== Annotated phenolic metabolites in dried leaves of Chresta exsucca ==

Leaves of Chresta exsucca, a Brazilian member of the tribe Vernonieae (Asteraceae), were dried, powdered and extracted with aqueous ethanol. The extract was defatted with hexane and profiled by liquid chromatography–high-resolution mass spectrometry. The work was part of a screen of Asteraceae extracts for inhibitors of dihydroorotate dehydrogenase from Leishmania major, an enzyme of the parasite's pyrimidine synthesis. Compounds were named tentatively by matching retention time, accurate mass and fragments against isolated standards and an Asteraceae compound database.

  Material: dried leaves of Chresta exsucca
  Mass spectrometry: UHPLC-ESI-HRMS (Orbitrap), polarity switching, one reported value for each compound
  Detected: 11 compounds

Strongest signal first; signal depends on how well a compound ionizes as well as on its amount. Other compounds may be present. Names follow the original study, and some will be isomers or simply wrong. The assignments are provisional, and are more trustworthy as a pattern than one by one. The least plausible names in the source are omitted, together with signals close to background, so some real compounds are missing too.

Isorhamnetin; Hispidulin; Luteolin; Rhamnocitrin; Genkwanin; 1,5-Dicaffeoylquinic acid; 3,5-Dicaffeoylquinic acid; Vicenin 2; Astragalin; Quercetin 3-O-glucuronide; Apigenin 7-glucoside.

Flavonoid aglycones lead the list: the flavonol isorhamnetin and the flavones hispidulin and luteolin. Dicaffeoylquinic acids follow at lower intensity. Positional isomers of dicaffeoylquinic acid share one mass, so the exact isomer assignments are tentative.